Met-Val

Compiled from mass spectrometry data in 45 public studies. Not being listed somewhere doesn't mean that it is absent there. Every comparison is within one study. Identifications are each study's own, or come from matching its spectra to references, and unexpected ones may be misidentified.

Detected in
* feces (Homo sapiens)  11 studies
* feces (Mus musculus)  9 studies
* cecal contents (Mus musculus)  3 studies
* intestinal contents (Acrossocheilus fasciatus)  1 study
* fruiting body (Auricularia heimuer)  1 study
* intestine (Ctenopharyngodon idella)  1 study
* intestinal contents (Cyprinus carpio)  1 study
* cecal contents (Gallus gallus)  1 study
* colon (Homo sapiens)  1 study
* left atrial appendage (Homo sapiens)  1 study
* saliva (Homo sapiens)  1 study
* colorectum (Homo sapiens)  1 study
* cultured cells (Klebsiella pneumoniae)  1 study
* cultured cells (Komagataella phaffii)  1 study
* intestinal contents (Micropterus salmoides)  1 study
* hematopoietic stem cells (Mus musculus)  1 study
* heart left ventricle (Mus musculus)  1 study
* hepatocellular carcinoma (Mus musculus)  1 study
* intestinal contents (Mus musculus)  1 study
* stomach (Mus musculus)  1 study
* liver (Mus musculus)  1 study
* fruit (Solanum lycopersicum)  1 study
* mycelium (Verticillium dahliae)  1 study

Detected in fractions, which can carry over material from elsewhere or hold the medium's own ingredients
* cultured cells, culture medium (Enterococcus faecium)  1 study
* leaf surface, surface exudates (Lactuca sativa with Escherichia coli)  1 study
* cultured cells, culture medium (Rhizopus microsporus)  1 study

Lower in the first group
* Sphingomonas paucimobilis-conditioned vs uninoculated LB medium, in LB broth culture supernatant for Sphingomonas paucimobilis: 18-fold (n=3)